== Steroidal alkaloids annotated in livers of male C57BL/6 mice fed tomato powder ==

Male C57BL/6 mice were fed, from four weeks of age for six weeks, a diet containing 10% freeze-dried red or tangerine tomato powder, and polar liver extracts were profiled by reverse-phase UHPLC coupled to a QTOF mass spectrometer in positive mode. Tomatoes contain steroidal glycoalkaloids such as tomatine, whose aglycone is tomatidine. Mammals do not make these compounds, so any found in liver come from the diet. This page lists the liver compounds annotated as tomatidine and related molecules.

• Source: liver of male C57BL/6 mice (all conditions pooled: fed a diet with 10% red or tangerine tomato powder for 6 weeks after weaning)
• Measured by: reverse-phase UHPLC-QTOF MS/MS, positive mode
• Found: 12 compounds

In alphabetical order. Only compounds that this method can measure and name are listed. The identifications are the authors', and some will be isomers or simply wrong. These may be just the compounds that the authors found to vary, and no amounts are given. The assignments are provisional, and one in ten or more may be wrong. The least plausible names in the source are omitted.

• Acetoxy-hydroxytomatidine
• Acetoxytomatidine
• Dehydro-dihydroxytomatidine
• Dehydrotomatidine
• Didehydro-hydroxytomatidine
• Didehydrotomatidine
• Dihydroxytomatidine or Esculeogenin B
• Glucuronidated hydroxytomatidine
• Tetrahydroxytomatidine
• Tomatidine
• Trihydroxy-dehydrotomatidine
• Trihydroxytomatidine

Besides tomatidine itself, the list consists of hydroxylated, dehydrogenated, acetoxylated and glucuronidated variants of the tomatidine skeleton, a pattern that fits phase I and phase II modification of a dietary alkaloid. Most names are tentative assignments from molecular formula and fragmentation, so positional isomers cannot be told apart, and one feature could be either dihydroxytomatidine or esculeogenin B. No amounts are given, so the list says nothing about which compounds are most plentiful.